# Leaf metabolites of Peucedanum praeruptorum at flowering versus vegetative stage

Leaves of the medicinal Apiaceae species Peucedanum praeruptorum were collected from garden-grown plants at the flowering stage and at the vegetative stage. They were profiled by untargeted liquid chromatography–mass spectrometry. The plant is valued for coumarins, which derive from the phenylpropanoid pathway by way of 4-hydroxycinnamic (p-coumaric) acid.

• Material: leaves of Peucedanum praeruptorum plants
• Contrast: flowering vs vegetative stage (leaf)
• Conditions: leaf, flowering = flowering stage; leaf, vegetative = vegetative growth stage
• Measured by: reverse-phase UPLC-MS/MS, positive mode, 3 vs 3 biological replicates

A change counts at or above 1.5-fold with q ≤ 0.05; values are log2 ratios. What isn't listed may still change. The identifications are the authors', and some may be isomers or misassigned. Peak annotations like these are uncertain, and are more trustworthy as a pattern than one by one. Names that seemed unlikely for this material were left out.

Of 38 compounds tested, 1 was higher and 2 lower in “leaf, flowering” than in “leaf, vegetative”.

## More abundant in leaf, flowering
{"compound": "Marmesin", "log2_fold_change": "+1.4", "replicates_agreeing": "3/3"}

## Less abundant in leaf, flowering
{"compound": "5'-Methylthioadenosine", "log2_fold_change": -3.2, "replicates_agreeing": "3/3"}
{"compound": "4-Hydroxycinnamic acid", "log2_fold_change": -3.2, "replicates_agreeing": "3/3"}

Flowering-stage leaves are lower in 4-hydroxycinnamic acid and 5'-methylthioadenosine, and higher in the furanocoumarin precursor marmesin.